# Metabolites in liver of sham-operated C57BL/6 mice (positive-mode LC-MS)

Male and female C57BL/6 mice received a sham operation as controls for gallbladder removal. They were then kept for six weeks on an experimental diet, with feeding restricted to the dark phase, before their livers were collected. The gallbladder stores bile and releases it at meals, so it sets the rhythm of bile acid return to the liver. Liver extracts were profiled by untargeted reverse-phase LC-MS in positive ion mode.

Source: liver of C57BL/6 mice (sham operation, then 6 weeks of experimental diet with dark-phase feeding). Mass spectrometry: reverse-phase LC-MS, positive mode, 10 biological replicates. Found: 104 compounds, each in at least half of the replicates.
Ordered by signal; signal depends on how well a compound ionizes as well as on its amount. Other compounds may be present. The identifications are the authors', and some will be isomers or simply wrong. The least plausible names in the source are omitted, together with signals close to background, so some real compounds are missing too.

Phenylalanine; Glutathione; Isoleucine; Tyrosine; Xanthine; Glutamic acid; Carnitine; Betaine; LPC 22:6.
Methionine; Tryptophan; Ergothioneine; Choline; Glutamine; Proline; Creatine; Maltose; Uracil.
Lysine; AMP; Histidine; Pipecolic acid; Taurocholic acid; Cysteine-glutathione disulfide; MG 18:0; LPC 18:3; Ornithine.
Threonine; Spermidine; N-Acetylgalactosamine; S-Adenosylmethionine; 2-Aminoadipic acid; Inosine; LPC 20:4; Riboflavin; Thiamine.
gamma-Glu-Glu; 5-Methyltetrahydrofolic acid; LPE 18:0; Citrulline; Fructose 6-phosphate; 5-Hydroxyindoleacetic acid; Asparagine; Saccharopine; CAR 20:4.
CMP; gamma-Glu-Leu; 4-Guanidinobutanoic acid; Phosphoserine; CDP-choline; Glucosamine 6-phosphate; Hypotaurine; N6-Acetyllysine; Cytidine.
Leu-Pro; Dihomo-gamma-linolenic acid; Bilirubin; Kynurenine; CAR 18:2; S-Adenosylhomocysteine; Ascorbic acid; GMP; Pantothenic acid.
LPC 16:0; Gly-Val; Cys-Gly; Thiamine monophosphate; PC 18:1_18:2; Ala-Ala; 1-Methylhistidine; Gly-Pro; Val-Pro.
Gly-Tyr; N-Acetylneuraminic acid; Gly-Leu; Ala-Tyr; CAR 18:1; gamma-Glu-Tyr; Ala-Ile; Ala-Gln; Palmitoylethanolamide.
CAR 2:0; Glycocholic acid; CAR 22:6; Pantetheine; CAR 16:1; CAR 16:0; Phe-Pro; gamma-Glu-Cys; FAD.
CAR 14:2; PC 16:0_16:0; CAR 20:3; Spermine; Indolelactic acid; Carnosine; Cystathionine; Adenosine; FMN.
Ala-Lys; Anserine; Gluconic acid; CAR 18:0; Glutathione disulfide.

Glutathione and free amino acids such as phenylalanine, isoleucine, tyrosine and glutamate lead the list, followed by the one-carbon and fatty acid transport metabolites carnitine, betaine and choline. Taurocholic acid, a main conjugated bile acid in mice, is also detected. Long-chain acylcarnitines, the fatty acid oxidation intermediates, rank low.